N-Acetyl-2-aminoadipic acid

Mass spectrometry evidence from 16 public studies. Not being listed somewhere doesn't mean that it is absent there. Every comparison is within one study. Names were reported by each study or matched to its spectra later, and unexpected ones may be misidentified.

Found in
blood plasma (Homo sapiens)  5 studies
urine (Homo sapiens)  3 studies
feces (Homo sapiens)  2 studies
blood serum (Mus musculus)  2 studies
feces (Mus musculus)  2 studies
brain (Mus musculus)  2 studies
blood serum (Homo sapiens)  1 study
cecal contents (Mus musculus)  1 study
gastrocnemius muscle (Mus musculus)  1 study
blood plasma (Mus musculus)  1 study
fetal serum (Mus musculus)  1 study
liver (Mus musculus)  1 study
blood serum (Sus scrofa)  1 study

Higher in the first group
postnatal day 56 vs postnatal day 21, vehicle-treated [liver of C57BL/6 mice]: 2.5× (n=6)